== Serum metabolites of mice exposed to ochratoxin A versus vehicle, positive-ion LC-MS ==

Ochratoxin A is a food-contaminating mycotoxin from Aspergillus and Penicillium moulds, known for kidney toxicity and here studied for effects on cognition. Male C57BL/6 mice were gavaged with 2 mg/kg ochratoxin A or vehicle every other day for four weeks, and their serum was compared by untargeted reverse-phase LC-MS in positive ion mode.

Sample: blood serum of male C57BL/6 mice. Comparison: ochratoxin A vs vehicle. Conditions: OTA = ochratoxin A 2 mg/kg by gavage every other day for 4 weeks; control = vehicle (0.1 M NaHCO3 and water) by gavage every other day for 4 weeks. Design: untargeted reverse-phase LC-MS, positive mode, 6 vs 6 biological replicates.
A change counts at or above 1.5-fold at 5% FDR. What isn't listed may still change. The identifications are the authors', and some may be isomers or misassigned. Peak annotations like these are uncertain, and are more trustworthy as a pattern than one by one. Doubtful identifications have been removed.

Of 44 compounds compared, 4 were higher and 2 lower in “OTA” than in “control”.

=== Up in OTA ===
{"Metabolite": "N-Acetylputrescine", "Factor": "14×", "Same direction in": "4/4", "q": 0.001}
{"Metabolite": "7-Ketolithocholic acid", "Factor": "2.7×", "Same direction in": "6/6", "q": 0.005}
{"Metabolite": "Sphingosine", "Factor": "2.5×", "Same direction in": "6/6", "q": 0.003}

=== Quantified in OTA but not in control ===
{"Metabolite": "Ochratoxin A", "Replicates detected": "6/6"}

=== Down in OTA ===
{"Molecule": "Xanthurenic acid", "Factor": "3.7×", "Same direction in": "6/6", "q": 0.001}
{"Molecule": "5-Hydroxyindoleacetic acid", "Factor": "2.1×", "Same direction in": "6/6", "q": 0.001}

Ochratoxin A itself was detected in treated serum and not in controls, confirming exposure. Among endogenous metabolites, N-acetylputrescine rises most strongly, while two tryptophan-derived metabolites, xanthurenic acid and the serotonin breakdown product 5-hydroxyindoleacetic acid, are lower.